Metabolites detected in Yucatan minipig arterial and venous serum by negative-mode HILIC LC-MS

Blood was drawn from arteries and from veins draining individual organs (liver, gut, kidney, spleen, heart, lung and others) in anesthetized Yucatan minipigs. Sampling was done after an overnight fast and at intervals after a liquid meal given by gastric tube. Serum was extracted with cold organic solvent and analyzed by hydrophilic interaction chromatography with negative-ion high-resolution mass spectrometry. The list covers compounds reported across all these vessels and feeding states together.

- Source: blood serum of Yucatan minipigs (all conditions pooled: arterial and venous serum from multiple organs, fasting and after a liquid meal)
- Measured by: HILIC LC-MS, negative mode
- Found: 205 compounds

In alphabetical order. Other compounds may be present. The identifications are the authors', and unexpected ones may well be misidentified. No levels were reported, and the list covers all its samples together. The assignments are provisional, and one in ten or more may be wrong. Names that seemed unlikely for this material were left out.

- 1-Methylhistidine
- 12,13-DiHOME
- 2-Aminoadipic acid
- 2-Hydroxy-3-methylbutyric acid
- 2-Hydroxy-3-methylpentanoic acid
- 2-Hydroxybutyric acid
- 2-Hydroxyisobutyric acid
- 2-Methylbutyrylglycine
- 2-Methylguanosine (tentative)
- 2-Oxoglutaric acid
- 3-Aminoisobutyric acid
- 3-Hydroxy-3-methylglutaric acid
- 3-Hydroxybutyric acid
- 3-Methyl-2-oxobutanoic acid (tentative)
- 3-Methylcrotonylglycine
- 4-Acetamidobutanoic acid
- 4-Hydroxyphenylpyruvic acid
- 4-Pyridoxic acid
- 5-Hydroxyindoleacetic acid
- 9,10-DiHOME
- Acetylglycine
- Adenosine
- Adipic acid
- ADMA
- Alanine
- Allantoin
- alpha-Tocopherol
- AMP
- Arabitol
- Arachidic acid
- Arginine
- Asparagine
- Aspartic acid
- Azelaic acid
- Behenic acid
- Bilirubin (tentative)
- Biliverdin
- Butyric acid
- Capric acid
- Caprylic acid
- Capryloylglycine
- Carnitine
- Catechol sulfate
- Chenodeoxycholic acid
- Cholesterol sulfate
- Cholic acid
- Citric acid
- Cortisol
- Creatine
- Cresol sulfate
- Cystathionine
- Cysteine
- Cysteine-glutathione disulfide (tentative)
- Cystine
- Cytidine
- Deoxycholic acid
- Dihydrouridine (tentative)
- Dimethylarginine
- Dimethylglycine
- Equol sulfate (tentative)
- Erythritol
- Erythronic acid
- FA 14:1
- FA 16:1
- FA 18:1
- FA 18:2
- FA 18:3
- FA 20:1
- FA 20:2
- FA 20:3
- FA 20:4
- FA 20:5
- FA 22:5
- FA 22:6
- FA 24:1
- Fumaric acid
- Gluconic acid
- Glucose
- Glucuronic acid
- Glutamic acid
- Glutamine
- Glutaric acid
- Glutarylcarnitine
- Gly-Leu
- Gly-Pro (tentative)
- Glyceric acid
- Glycerol 3-phosphate
- Glycerophosphoethanolamine
- Glycerophosphoinositol (tentative)
- Glycine
- Glycocholic acid
- Glycodeoxycholic acid
- Glycohyocholic acid
- Glycolic acid
- Glycolithocholic acid
- Glycoursodeoxycholic acid
- Guaiacol sulfate (tentative)
- Guanidoacetic acid
- Guanosine
- Heptadecanoic acid
- Hexadecanedioic acid
- Hexanoylglycine
- Hippuric acid
- Histidine
- Hydrocinnamic acid
- Hydroxyhippuric acid
- Hydroxyphenylacetic acid
- Hyodeoxycholic acid
- Hypotaurine
- Indole-3-acetic acid
- Indolelactic acid
- Indoxyl sulfate
- Isethionic acid
- Isobutyric acid (tentative)
- Isoleucine
- Ketoleucine
- Kynurenic acid
- Lactic acid
- Lauric acid
- Leucine
- Lignoceric acid
- Lithocholic acid
- LPA 18:1
- LPE 18:0
- LPE 18:1
- LPE 18:2
- LPE 20:4
- LPE 22:6
- Lysine
- Malic acid
- Malonic acid
- Mannose
- Methionine
- myo-Inositol
- Myristic acid
- N-Acetylalanine
- N-Acetylarginine
- N-Acetylasparagine
- N-Acetylaspartic acid
- N-Acetylcitrulline (tentative)
- N-Acetylhistidine
- N-Acetyllysine
- N-Acetylmethionine
- N-Acetylneuraminic acid
- N-Acetylornithine
- N-Acetylphenylalanine
- N-Acetylserine
- N-Acetyltryptophan
- N-Acetyltyrosine
- N-Acetylvaline
- N-Lactoylleucine
- Nicotinuric acid (tentative)
- Nonanoic acid
- Ophthalmic acid
- Oxalic acid
- Palmitic acid
- Pantothenic acid
- PE 40:4
- PE P-18:1/18:1
- PE P-18:1/22:6
- Pentadecanoic acid
- Phenol sulfate
- Phenylacetylglycine
- Phenylalanine
- Phenyllactic acid
- Phenylpyruvic acid
- PI 34:2
- PI 38:5
- Pipecolic acid
- Pregnenolone sulfate
- Proline
- Protocatechuic acid
- Pseudouridine
- Pyridoxal
- Pyroglutamic acid
- Pyruvic acid
- Ribitol
- Riboflavin
- S-Adenosylhomocysteine
- Sarcosine
- Sebacic acid
- Serine
- Sorbitol
- Stearic acid
- Suberic acid
- Succinic acid
- Taurochenodeoxycholic acid
- Taurodeoxycholic acid
- Taurohyocholic acid
- Taurolithocholic acid
- Tetradecanedioic acid
- Threonine
- Thymidine
- Thymine
- Tryptophan
- Tyrosine
- UMP
- Uracil
- Uridine
- Urocanic acid
- Valine
- Vanillylmandelic acid
- Vanylglycol
- Xanthine
- Xanthosine

Several bile acids typical of pigs were detected, including hyodeoxycholic acid and the glycine and taurine conjugates of hyocholic acid, alongside the common conjugated and unconjugated forms. Many gut-microbial and diet-derived compounds appear as well, such as indoxyl sulfate, cresol sulfate, phenylacetylglycine, hippuric acid and equol sulfate. The samples come from animals under isoflurane anesthesia that received saline and, as needed, blood-pressure drugs during sampling.